Short-chain fatty acids in intestinal contents of sham-operated mice

Intestinal contents were collected from mice that underwent sham surgery, serving as controls for a bilateral renal ischemia-reperfusion model of acute kidney injury. A targeted GC-MS panel measured short-chain fatty acids, which gut bacteria produce by fermenting dietary fibre and protein.

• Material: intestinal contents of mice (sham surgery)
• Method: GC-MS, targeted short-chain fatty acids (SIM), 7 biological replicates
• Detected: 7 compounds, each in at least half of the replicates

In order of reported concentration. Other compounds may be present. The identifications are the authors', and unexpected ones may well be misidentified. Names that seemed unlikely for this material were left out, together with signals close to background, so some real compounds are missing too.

{"rank": 1, "molecule": "Acetic acid"}
{"rank": 2, "molecule": "Butyric acid"}
{"rank": 3, "molecule": "Propionic acid"}
{"rank": 4, "molecule": "Valeric acid"}
{"rank": 5, "molecule": "Isobutyric acid"}
{"rank": 6, "molecule": "Isovaleric acid"}
{"rank": 7, "molecule": "Caproic acid"}

Among the seven acids in the panel, acetic, butyric and propionic acids make up the great majority. The branched-chain isobutyric and isovaleric acids, typical products of protein fermentation, and the longer caproic acid are minor.